## Leaf metabolite changes under low potassium in barren-tolerant wild soybean (Glycine soja) ecotype GS2

Seedlings of the barren-tolerant wild soybean ecotype GS2 were grown for two weeks under low potassium stress or with a normal potassium supply, and their leaves were profiled by GC-MS after methoximation and silylation. Potassium is a major plant nutrient required for enzyme activation, osmotic balance and phloem loading of sugars, so its shortage typically reshapes carbohydrate and nitrogen metabolism.

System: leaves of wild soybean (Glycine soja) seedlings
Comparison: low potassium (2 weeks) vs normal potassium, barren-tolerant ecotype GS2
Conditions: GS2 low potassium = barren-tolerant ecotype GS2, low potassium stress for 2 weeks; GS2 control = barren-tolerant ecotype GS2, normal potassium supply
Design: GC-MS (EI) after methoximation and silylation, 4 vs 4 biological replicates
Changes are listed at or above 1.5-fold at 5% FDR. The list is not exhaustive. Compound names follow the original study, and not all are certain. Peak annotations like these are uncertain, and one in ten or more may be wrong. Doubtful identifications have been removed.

Of 65 compounds tested, 4 were higher and 3 lower in “GS2 low potassium” than in “GS2 control”.

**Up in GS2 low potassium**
Sucrose [2x, 4/4 agree]
Citric acid [1.7x, 4/4 agree]
Maltose [1.6x, 4/4 agree]
4-Hydroxycinnamic acid [1.5x, 4/4 agree]

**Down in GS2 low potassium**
Asparagine [2.1x, 4/4 agree]
Fructose 6-phosphate [1.9x, 3/3 agree]
Phenylalanine [1.9x, 4/4 agree]

Sucrose, maltose and citric acid are higher under low potassium, while asparagine, phenylalanine and fructose 6-phosphate are lower.